Title: His-Leu

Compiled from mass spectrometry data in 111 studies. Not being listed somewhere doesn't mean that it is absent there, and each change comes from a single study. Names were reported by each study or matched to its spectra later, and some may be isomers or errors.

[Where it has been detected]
• feces (Mus musculus): 19 studies
• feces (Homo sapiens): 8 studies
• cecal contents (Mus musculus): 6 studies
• intestinal contents (Mus musculus): 4 studies
• colon contents (Mus musculus): 3 studies
• liver (Mus musculus): 3 studies
• liver (Eleutheronema tetradactylum): 2 studies
• saliva (Homo sapiens): 2 studies
• intestinal contents (Larimichthys crocea): 2 studies
• tumor-associated macrophages (Mus musculus): 2 studies
• colon (Mus musculus): 2 studies
• feces (Rattus norvegicus): 2 studies
• intestinal contents (Acrossocheilus fasciatus): 1 study
• hindgut (Apis mellifera): 1 study
• whole plant (Arabidopsis thaliana): 1 study
• leaf (Arabidopsis thaliana): 1 study
• leaf (Arabidopsis thaliana with Pseudomonas syringae): 1 study
• polyp (Aurelia coerulea): 1 study
• polyp (Aurelia coerulea with Bacillus paramycoides): 1 study
• cultured cells (Bacillus siamensis): 1 study
• midgut (Bombyx mori): 1 study
• whole larva (Bombyx mori): 1 study
• jejunal contents (Bos taurus): 1 study
• copepodite (Calanus helgolandicus with Calanus finmarchicus): 1 study
• rumen fluid (Capra hircus): 1 study
• hindgut (Cyprinus carpio): 1 study
• hindgut (Cyprinus carpio with Aeromonas hydrophila): 1 study
• mycelium (Diaporthe nobilis with Bacillus velezensis): 1 study
• brain (Eleutheronema tetradactylum): 1 study
• cecal contents (Gallus gallus): 1 study
• cecum (Gallus gallus): 1 study
• jejunal contents (Gallus gallus): 1 study
• root (Glycine max): 1 study
• seed (Glycine max): 1 study
• stem (Glycine max): 1 study
• leaf (Glycine max): 1 study
• cultured cells (Hannaella zeae): 1 study
• liver (Homo sapiens): 1 study
• seminal plasma (Homo sapiens): 1 study
• HCT116 cells (Homo sapiens): 1 study
• blood serum (Homo sapiens): 1 study
• HEK293 cells (Homo sapiens): 1 study
• stomach (Homo sapiens): 1 study
• AGS cells (Homo sapiens): 1 study
• colon (Homo sapiens): 1 study
• semen (Homo sapiens): 1 study
• feces (Mus musculus with Romboutsia ilealis): 1 study
• blood serum (Mus musculus): 1 study
• MPC-5 cells (Mus musculus): 1 study
• hepatocellular carcinoma (Mus musculus): 1 study
• feces (Mus musculus with Limosilactobacillus fermentum): 1 study
• intestine (Mus musculus): 1 study
• intestinal contents (Mus musculus with Escherichia coli): 1 study
• NIH-3T3 cells (Mus musculus): 1 study
• feces (Ovis aries): 1 study
• pod (Phaseolus vulgaris): 1 study
• leaf (Populus deltoides): 1 study
• cultured cells (Pseudomonas aeruginosa): 1 study
• cecal contents (Rattus norvegicus): 1 study
• colon (Rattus norvegicus): 1 study
• esophagus (Rattus norvegicus): 1 study
• feces (Rhinolophus ferrumequinum): 1 study
• cultured cells (Saccharomyces cerevisiae): 1 study
• intestine (Seriola dumerili): 1 study
• cultured cells (Streptomyces virginiae): 1 study
• longissimus dorsi muscle (Sus scrofa): 1 study
• feces (Trachemys scripta elegans): 1 study
• fermented mung bean sour liquid (microbial community with Vigna radiata): 1 study

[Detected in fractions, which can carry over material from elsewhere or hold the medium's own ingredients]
• cultured cells, culture medium (Saccharomyces cerevisiae): 2 studies
• cultured cells, culture medium (Akkermansia muciniphila): 1 study
• cultured cells, extracellular vesicles (Alicyclobacillus acidoterrestris): 1 study
• cell suspension culture, soluble fraction (Arabidopsis thaliana): 1 study
• cultured cells, culture medium (Enterococcus faecium): 1 study
• cultured cells, culture medium (Lacticaseibacillus rhamnosus): 1 study
• cultured cells, culture medium (Saccharomyces cerevisiae with Weissella confusa): 1 study
• cultured cells, extracellular vesicles (Shewanella oneidensis): 1 study
• cultured cells, culture medium (Weissella confusa): 1 study
• cultured cells, culture medium (microbial community): 1 study

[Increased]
• royal jelly vs no supplement, both on ethanol diet [feces of male C57BL/6J mice]: 1.8× (n=6)
• 24 h vs 1 h of fermentation [mung bean sour liquid, a traditionally fermented food]: 4.4× (n=6)

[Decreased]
• chronic restraint stress vs no stress [caecal contents of male rats]: 1.8× (n=6)
• Sphingomonas paucimobilis-conditioned vs uninoculated LB medium [LB broth culture supernatant for Sphingomonas paucimobilis]: quantified only in LB medium control (n=3)
• post-cholecystectomy diarrhea vs healthy [human stool]: 1.9× (n=17)
• cefaclor exposure vs no antibiotic [feces of male C57BL/6J mice]: 1.8× (n=10)
• pulmonary tuberculosis with type 2 diabetes vs pulmonary tuberculosis alone [feces of adults]: 3× (n=13)
• high-protein low-oil substitution line vs Suinong14 [roots of Glycine max plants at 85 days]: 1.8× (n=6)